# Untargeted metabolome of human breast milk from healthy lactating women [1-278 of 557]

Breast milk was expressed from each breast by healthy lactating women in the United States, at least two hours after the last feed, from mothers of varied ethnic backgrounds, diets and infant ages. The milk was extracted with methanol and profiled on a commercial untargeted platform that combines reverse-phase and HILIC liquid chromatography with tandem mass spectrometry, matching compounds against a library of authentic standards. Milk is a secreted fluid whose small molecules come both from the mammary epithelium's own metabolism and from the mother's blood and diet.

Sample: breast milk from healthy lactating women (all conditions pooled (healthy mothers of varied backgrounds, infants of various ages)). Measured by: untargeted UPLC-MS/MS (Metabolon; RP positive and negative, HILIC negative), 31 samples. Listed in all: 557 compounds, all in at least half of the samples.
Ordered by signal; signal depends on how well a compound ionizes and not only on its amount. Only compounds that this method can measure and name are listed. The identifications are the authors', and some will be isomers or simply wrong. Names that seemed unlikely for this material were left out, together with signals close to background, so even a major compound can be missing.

Lactose; Oleic acid or Vaccenic acid; Glutamic acid; Linoleic acid; Glycerophosphocholine; Choline; Glutamine; Palmitic acid; Stearic acid; CAR 2:0; Creatine; Phosphocholine; Citric acid; Lauric acid; Carnitine; MG 16:0; myo-Inositol; 2'-Fucosyllactose; Creatinine; Myristic acid; 3-Fucosyllactose; Alanine; PE 18:0_18:2 (tentative); SM 18:1;O2/22:0 (tentative); PC 18:0_18:2 (tentative); Histidine.
Threonic acid; Palmitoleic acid; SM 18:1;O2/24:0; Glucose; FA 18:3; Proline; Citrulline; Phenylalanine; SM 18:1;O2/24:1 or SM 18:2;O2/24:0 (tentative); Threonine; Leucine; DG 18:1_18:2; SM 38:1;O2 (tentative); DG 18:2_18:2 (tentative); Aspartic acid; SM 18:1;O2/18:0; Capric acid; Valine; Isoleucine; MG 18:1; PC 16:0_18:2; Betaine; Urea; MG 14:0; DG 16:0_18:2 (tentative); PC 16:0_18:1.
CAR 4:0; Arginine; PE 18:1_18:2 (tentative); Ascorbic acid: detected in 30 of 31; Serine; SM 34:1;O2; PC 18:1_18:2 (tentative); alpha-Tocopherol; PC 16:0_16:0; PS 18:0_18:2; MG 18:2; Arachidonic acid; Lactodifucotetraose; Fucose; PE 18:0_18:1; Pantothenic acid; 2-Oxoglutaric acid; Lysine; Asparagine; Glyceric acid; Caprylic acid; Nicotinamide riboside; CMP; SM 18:1;O2/23:0 (tentative); DG 14:0_18:2 (tentative); trans-4-Hydroxyproline.
Theobromine: detected in 30 of 31; DG 18:2_18:3 (tentative); Uric acid; 5-Aminovaleric acid betaine; PE P-18:0/18:2 (tentative); FA 20:1; FA 20:3; N1-Methyl-2-pyridone-5-carboxamide; FA 14:1; PC 16:0_18:0; 3-Methylhistidine; Pyroglutamic acid; Cholesterol; PE 18:0_20:4; Glycine; PC 18:0_18:1; PE P-16:0/18:2 (tentative); CAR 3:0; Lactulose; Glucuronic acid; 3'-Sialyllactose; DG 16:0_18:3 (tentative); SM 18:1;O2/22:1 or SM 18:2;O2/22:0 or SM 16:1;O2/24:1 (tentative); FA 20:2; Lacto-N-tetraose; Succinic acid.
PE 16:0_18:1; PE P-16:0/20:4 (tentative); Deoxycarnitine; DG 18:1_18:1 (tentative); DG 16:0_18:1 (tentative); gamma-Tocopherol or beta-Tocopherol; Mannitol or Sorbitol; DG 34:3 (tentative); Taurine; 7-Methylguanine; PE 16:0_18:2; SM 42:3;O2 (tentative); Glycerophosphoethanolamine; FA 17:1; 2-Piperidone; Erythronic acid (tentative); Aconitic acid; Ornithine; PE P-18:0/20:4 (tentative); Caffeine: detected in 27 of 31; Hippuric acid; SM 18:1;O2/14:0 or SM 16:1;O2/16:0 (tentative); Pyridoxal; SM 18:0;O2/22:0 (tentative); Caproic acid; Heptadecanoic acid.
Cytidine; PE P-16:0/18:1 (tentative); Nicotinamide; Tryptophan; Adenosine; MG 16:1 (tentative); LPE 18:1; Hypaphorine: detected in 30 of 31; Lacto-N-fucopentaose I: detected in 26 of 31; Pentadecanoic acid; PC 18:2_18:2; Isocitric acid; Guanine; SM 36:0;O2 (tentative); 2-O-Methylascorbic acid; S-Methylcysteine sulfoxide: detected in 30 of 31; DG 18:2_22:6 (tentative); Lactic acid; p-Cresol sulfate; PC 18:0_20:4; PI 18:0_18:2; SM 39:1;O2 (tentative); 6'-Sialyllactose; N-Acetylglucosamine or N-Acetylgalactosamine; Glycerol; Malic acid.
PS 18:0_18:1; Cystine; LPE 18:0; PC 14:0_16:0; Urocanic acid; PE P-18:0/18:1; DG 18:0_18:2 (tentative); Gluconic acid; DG 18:2_20:4 (tentative); Arachidic acid; 1-Methyluric acid; SM 38:0;O2 (tentative); DG 18:1_20:4 (tentative); FA 22:5; EPA; SM 18:0;O2/16:0 (tentative); PE 18:0_20:3 (tentative); Phosphate; PE 18:0_22:6 (tentative); Lyxonic acid; NMN; Docosahexaenoic acid; DG 16:0_22:6 (tentative); 1-Methylguanosine; 5'-Methylthioadenosine; N1-Methyl-4-pyridone-3-carboxamide.
FA 22:4: detected in 24 of 31; Stachydrine; CMP-N-acetylneuraminic acid; FA 19:1; 1-Methyladenosine; S-Methylcysteine; 1-Methylhistidine: detected in 30 of 31; FA 16:2; SM 38:2;O2 (tentative); 1,5-Anhydroglucitol; LPE 18:2 (tentative); PC 16:0_16:1 (tentative); Arabonic acid or Xylonic acid; DG 16:0_20:4 (tentative); DG 14:0_18:1 or DG 16:0_16:1 (tentative); Uridine; 13-HODE or 9-HODE; Butyric acid or Isobutyric acid; Cer 18:1;O2/18:0 (tentative); AMP; Lacto-N-neotetraose; FA 12:1; PC 16:0_20:4; SM 41:2;O2 (tentative); Orotic acid; DG 30:1 (tentative).
N-Acetylneuraminic acid; N,N-Dimethyl-Pro-Pro; Biliverdin: detected in 30 of 31; SM 18:1;O2/18:1 or SM 18:2;O2/18:0; Glycerol 3-phosphate; beta-Alanine; MG 18:3: detected in 29 of 31; Gulonic acid (tentative); gamma-Glu-Gln: detected in 26 of 31; Fructose: detected in 30 of 31; HexCer 18:1;O2/18:0; Trimethylamine N-oxide; CAR 5:0: detected in 30 of 31; Kynurenine; SM 37:1;O2 (tentative); PE 18:2_18:2 (tentative); ADMA or SDMA; Pipecolic acid; LPC 18:0; PE P-16:0/22:6 (tentative); Galactonic acid; 3-Hydroxyisovalerylcarnitine; Ribonic acid; Sedoheptulose; CAR 6:0; Spermidine.
FA 22:1; PC 18:0_20:3 (tentative); LacCer 18:1;O2/22:0 (tentative); MG 15:0: detected in 29 of 31; HexCer 18:1;O2/16:0; Arabitol or Xylitol; DG 16:1_18:2 (tentative); Carotene diol; Lacto-N-difucohexaose I: detected in 28 of 31; PI 18:0_20:4; SM 35:1;O2; PE P-18:0/22:6 (tentative); PS 18:0_22:6 (tentative); gamma-Glu-Glu: detected in 28 of 31; Cer 18:1;O2/16:0; Phenol sulfate; Mannose: detected in 30 of 31; Methionine sulfoxide; Stearidonic acid: detected in 29 of 31; 4-Hydroxyglutamic acid: detected in 30 of 31; 16-Hydroxyhexadecanoic acid; Dehydroascorbic acid; Mannonic acid (tentative); SM 18:0;O2/14:0 (tentative); N-Methylproline; Trigonelline.
PC 17:0_18:2 (tentative); CAR 4:0;OH; Dimethylglycine; FA 14:2 (tentative); Ribitol; N-Acetylglucosamine 1-phosphate: detected in 29 of 31; Theophylline: detected in 27 of 31; PC P-16:0/18:2 (tentative); N,N,N-Trimethyl-alanylproline betaine; Glycerophosphoinositol (tentative); LPE 16:0; Spermine; PE 16:0_20:4 (tentative); 7-Methyluric acid: detected in 30 of 31; PE 16:0_18:0 (tentative); Catechol sulfate; FA 10:1 (tentative): detected in 30 of 31; Piperine.

Lactose heads the list, followed by the long-chain fatty acids typical of milk fat (oleic/vaccenic, linoleic, palmitic and stearic acids) and by free glutamate and glutamine. Choline and its derivatives glycerophosphocholine and phosphocholine rank highly, and fucosylated oligosaccharides such as 2'-fucosyllactose and 3-fucosyllactose appear among the leading sugars. Their amounts depend on the mother's secretor (FUT2) and Lewis (FUT3) status.